5'-Methylthioadenosine (entries 1 to 214 of 642)

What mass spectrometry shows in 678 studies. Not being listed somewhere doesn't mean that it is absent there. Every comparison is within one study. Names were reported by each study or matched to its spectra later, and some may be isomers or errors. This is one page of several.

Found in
- blood serum (Mus musculus) | 40 studies
- feces (Mus musculus) | 35 studies
- blood serum (Homo sapiens) | 28 studies
- liver (Mus musculus) | 28 studies
- blood plasma (Homo sapiens) | 24 studies
- feces (Homo sapiens) | 19 studies
- urine (Homo sapiens) | 13 studies
- blood serum (Rattus norvegicus) | 12 studies
- blood plasma (Mus musculus) | 10 studies
- brain (Mus musculus) | 10 studies
- heart (Mus musculus) | 9 studies
- colon contents (Mus musculus) | 6 studies
- cecal contents (Mus musculus) | 6 studies
- cultured cells (Escherichia coli) | 5 studies
- cecal contents (Gallus gallus) | 5 studies
- hippocampus (Mus musculus) | 5 studies
- cultured cells (Staphylococcus aureus) | 5 studies
- head (Drosophila melanogaster) | 4 studies
- kidney (Mus musculus) | 4 studies
- blood plasma (Rattus norvegicus) | 4 studies
- feces (Rattus norvegicus) | 4 studies
- leaf (Arabidopsis thaliana) | 3 studies
- milk (Bos taurus) | 3 studies
- breast milk (Homo sapiens) | 3 studies
- cerebral cortex (Mus musculus) | 3 studies
- RAW264.7 cells (Mus musculus) | 3 studies
- intestinal contents (Mus musculus) | 3 studies
- gastrocnemius muscle (Mus musculus) | 3 studies
- cecal contents (Rattus norvegicus) | 3 studies
- liver (Rattus norvegicus) | 3 studies
- cultured cells (Saccharomyces cerevisiae) | 3 studies
- blood serum (Sus scrofa) | 3 studies
- bloodstream form (Trypanosoma brucei) | 3 studies
- leaf (Arabidopsis thaliana with Pseudomonas syringae) | 2 studies
- cultured cells (Bacillus siamensis) | 2 studies
- blood plasma (Bos taurus) | 2 studies
- rumen fluid (Bos taurus) | 2 studies
- leaf (Camellia sinensis) | 2 studies
- cultured cells (Chlamydomonas reinhardtii) | 2 studies
- cultured cells (Chlorella sp.) | 2 studies
- blood plasma (Gallus gallus) | 2 studies
- root (Glycine max) | 2 studies
- seed (Glycine max) | 2 studies
- HEK293 cells (Homo sapiens) | 2 studies
- HepG2 cells (Homo sapiens) | 2 studies
- seminal plasma (Homo sapiens) | 2 studies
- U2OS cells (Homo sapiens) | 2 studies
- A549 cells (Homo sapiens) | 2 studies
- AGS cells (Homo sapiens) | 2 studies
- sputum (Homo sapiens) | 2 studies
- MDA-MB-231 cells (Homo sapiens) | 2 studies
- cultured cells (Klebsiella pneumoniae) | 2 studies
- cultured cells (Komagataella phaffii) | 2 studies
- intestinal contents (Larimichthys crocea) | 2 studies
- lung (Mus musculus) | 2 studies
- testis (Mus musculus) | 2 studies
- placenta (Mus musculus) | 2 studies
- stomach (Mus musculus) | 2 studies
- tumor-associated macrophages (Mus musculus) | 2 studies
- colon (Mus musculus) | 2 studies
- skeletal muscle (Mus musculus) | 2 studies
- quadriceps muscle (Mus musculus) | 2 studies
- embryonic fibroblasts (Mus musculus) | 2 studies
- bone marrow-derived macrophages (Mus musculus) | 2 studies
- liver (Oncorhynchus mykiss) | 2 studies
- grain (Oryza sativa) | 2 studies
- longissimus dorsi muscle (Ovis aries) | 2 studies
- esophagus (Rattus norvegicus) | 2 studies
- cultured cells (Salmonella enterica) | 2 studies
- leaf (Solanum lycopersicum) | 2 studies
- leaf (Solanum tuberosum) | 2 studies
- immature Sertoli cells (Sus scrofa) | 2 studies
- biceps femoris muscle (Sus scrofa) | 2 studies
- milk (Sus scrofa) | 2 studies
- leaf (Vitis vinifera) | 2 studies
- seawater (microbial community) | 2 studies
- cultured cells (Acidithiobacillus ferrooxidans) | 1 study
- coral fragment (Acropora digitifera) | 1 study
- salivary gland (Aedes aegypti) | 1 study
- cultured cells (Aeromonas veronii) | 1 study
- skin (Ahaetulla prasina) | 1 study
- cultured cells (Alexandrium pacificum) | 1 study
- leaf (Amaranthus caudatus) | 1 study
- seed (Amaranthus caudatus) | 1 study
- leaf (Amaranthus cruentus) | 1 study
- seed (Amaranthus cruentus) | 1 study
- leaf (Amaranthus hypochondriacus) | 1 study
- seed (Amaranthus hypochondriacus) | 1 study
- jejunal contents (Anas platyrhynchos) | 1 study
- skin (Anas platyrhynchos) | 1 study
- hindgut (Apis mellifera) | 1 study
- abdomen (Apis mellifera) | 1 study
- hemolymph (Apis mellifera) | 1 study
- liver (Aquarana catesbeiana) | 1 study
- leaf (Arabidopsis thaliana with Botrytis cinerea) | 1 study
- cell suspension culture (Arabidopsis thaliana) | 1 study
- mycelium (Aspergillus fumigatus) | 1 study
- polyp (Aurelia coerulea) | 1 study
- polyp (Aurelia coerulea with Bacillus paramycoides) | 1 study
- fruiting body (Auricularia heimuer) | 1 study
- leaf (Avena sativa) | 1 study
- grain (Avena sativa) | 1 study
- coelomic fluid (Azumapecten farreri) | 1 study
- taproot (Beta vulgaris) | 1 study
- brain (Bombus terrestris) | 1 study
- hemolymph (Bombus terrestris) | 1 study
- whole organism (Bombyx mori) | 1 study
- whole larva (Bombyx mori) | 1 study
- liver (Bos grunniens) | 1 study
- rumen fluid (Bos grunniens) | 1 study
- jejunum (Bos grunniens) | 1 study
- jejunum (Bos grunniens with Escherichia coli) | 1 study
- jejunum (Bos grunniens with Escherichia coli with Pediococcus pentosaceus) | 1 study
- blood serum (Bos taurus) | 1 study
- jejunal contents (Bos taurus) | 1 study
- feces (Bos taurus) | 1 study
- colostrum (Bos taurus) | 1 study
- mammary gland (Bos taurus) | 1 study
- mammary epithelial cells (Bos taurus) | 1 study
- mesophyll cells (Brassica napus) | 1 study
- guard cells (Brassica napus) | 1 study
- tea infusion (Camellia sinensis) | 1 study
- milk (Camelus bactrianus) | 1 study
- cultured cells (Candida albicans) | 1 study
- cultured cells (Candida glabrata) | 1 study
- blood serum (Canis lupus familiaris) | 1 study
- semen (Capra hircus) | 1 study
- skeletal muscle (Capra hircus) | 1 study
- rumen fluid (Capra hircus) | 1 study
- liver (Capra hircus) | 1 study
- milk (Capra hircus) | 1 study
- blood serum (Capra hircus) | 1 study
- ovary (Capra hircus) | 1 study
- uterus (Capra hircus) | 1 study
- shoot apical meristem (Carica papaya) | 1 study
- feces (Cervus elaphus) | 1 study
- antler tip mesenchyme (Cervus nippon) | 1 study
- cultured cells (Chaetoceros affinis) | 1 study
- seed (Chenopodium quinoa) | 1 study
- leaf (Chimonobambusa quadrangularis) | 1 study
- cultured cells (Chlorella) | 1 study
- Vero cells (Chlorocebus aethiops) | 1 study
- cultured cells (Chromochloris zofingiensis) | 1 study
- fruit pith (Citrus reticulata) | 1 study
- cultured cells (Coscinodiscus radiatus) | 1 study
- cultured cells (Coscinodiscus radiatus with Marinobacter sp. CS1) | 1 study
- cultured cells (Coscinodiscus radiatus with Mameliella sp. CS4) | 1 study
- sperm (Crassostrea gigas) | 1 study
- oocytes (Crassostrea gigas) | 1 study
- CHO cells (Cricetulus griseus) | 1 study
- needle (Cryptomeria fortunei) | 1 study
- intestinal contents (Cyprinus carpio) | 1 study
- hindgut (Cyprinus carpio) | 1 study
- hindgut (Cyprinus carpio with Aeromonas hydrophila) | 1 study
- mycelium (Cytospora chrysosperma) | 1 study
- xylem (Dalbergia odorifera) | 1 study
- larva (Danio rerio) | 1 study
- intestine (Danio rerio) | 1 study
- mycelium (Diaporthe nobilis with Bacillus velezensis) | 1 study
- bulbil (Dioscorea polystachya) | 1 study
- carcass (Drosophila melanogaster) | 1 study
- whole body (Drosophila melanogaster) | 1 study
- muscle (Drosophila melanogaster) | 1 study
- gut (Eisenia fetida) | 1 study
- brain (Eleutheronema tetradactylum) | 1 study
- intestine (Eleutheronema tetradactylum) | 1 study
- liver (Eleutheronema tetradactylum) | 1 study
- epidermis (Epinephelus fuscoguttatus x Epinephelus lanceolatus) | 1 study
- milk (Equus asinus) | 1 study
- floral nectar (Eriobotrya japonica) | 1 study
- honey (Eriobotrya japonica) | 1 study
- hepatopancreas (Eriocheir sinensis) | 1 study
- cultured cells (Euglena gracilis) | 1 study
- feces (Felis catus) | 1 study
- cultured cells (Fistulifera pelliculosa) | 1 study
- root (Fragaria x ananassa) | 1 study
- fruit (Fragaria x ananassa) | 1 study
- fruit (Fragaria × ananassa) | 1 study
- mycelium (Fusarium oxysporum) | 1 study
- lung (Gallus gallus) | 1 study
- lung (Gallus gallus with Avian orthoavulavirus 1) | 1 study
- blood plasma (Gallus gallus with Mycoplasma synoviae) | 1 study
- breast muscle (Gallus gallus) | 1 study
- cecum (Gallus gallus) | 1 study
- jejunal contents (Gallus gallus) | 1 study
- feces (Gallus gallus) | 1 study
- subcutaneous adipose tissue (Gallus gallus domesticus) | 1 study
- cultured cells (Gephyrocapsa oceanica) | 1 study
- leaf (Ginkgo biloba) | 1 study
- mycelium (Glomerella cingulata) | 1 study
- leaf (Glycine max) | 1 study
- stem (Glycine max) | 1 study
- cultured cells (Hannaella zeae) | 1 study
- cultured cells (Helicobacter pylori) | 1 study
- SiHa cells (Homo sapiens) | 1 study
- HONE-1 cells (Homo sapiens) | 1 study
- HL-60 cells (Homo sapiens) | 1 study
- T47D cells (Homo sapiens) | 1 study
- MT-4 cells (Homo sapiens) | 1 study
- myometrium (Homo sapiens) | 1 study
- HAP1 cells (Homo sapiens) | 1 study
- colorectal tumor (Homo sapiens) | 1 study
- NCI-H2452 cells (Homo sapiens) | 1 study
- NCI-H28 cells (Homo sapiens) | 1 study
- nasal lavage fluid (Homo sapiens) | 1 study
- bronchoalveolar lavage fluid (Homo sapiens with Mycoplasma pneumoniae) | 1 study
- vaginal secretion (Homo sapiens) | 1 study
- vagina (Homo sapiens) | 1 study
- HCT116 cells (Homo sapiens) | 1 study
- Huh7 cells (Homo sapiens) | 1 study
- H1792 cells (Homo sapiens) | 1 study
- colostrum (Homo sapiens) | 1 study
- blood (Homo sapiens) | 1 study
- HK-2 cells (Homo sapiens) | 1 study